Title: TG 57:4

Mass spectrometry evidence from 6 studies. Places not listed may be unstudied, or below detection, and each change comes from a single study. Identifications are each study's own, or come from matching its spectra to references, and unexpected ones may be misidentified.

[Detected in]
• young adult (Caenorhabditis elegans) — 1 study
• adult (Caenorhabditis elegans) — 1 study
• breast milk (Homo sapiens) — 1 study
• esophageal squamous cell carcinoma cells (Homo sapiens) — 1 study
• monocyte-derived macrophages (Homo sapiens with Mycobacterium tuberculosis) — 1 study
• ovary (Mytilus edulis) — 1 study
• testis (Mytilus edulis) — 1 study

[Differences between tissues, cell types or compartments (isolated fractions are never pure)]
• Mytilus edulis; ovary vs testis: 2.4-fold higher (n=43)